TG 16:0_34:0

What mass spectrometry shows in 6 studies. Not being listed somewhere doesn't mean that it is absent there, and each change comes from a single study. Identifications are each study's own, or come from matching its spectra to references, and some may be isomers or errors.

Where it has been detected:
N/TERT-1 cells (Homo sapiens)	1 study
786-O xenograft tumor (Homo sapiens with Mus musculus)	1 study
blood serum (Homo sapiens)	1 study
blood plasma (Homo sapiens)	1 study
breast cancer cell lines (Homo sapiens)	1 study
EO771 cells (Mus musculus)	1 study

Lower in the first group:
mouse EO771 breast cancer cells | palmitoleic acid (5 µM, 2 days) vs DMSO | 4-fold (n=3)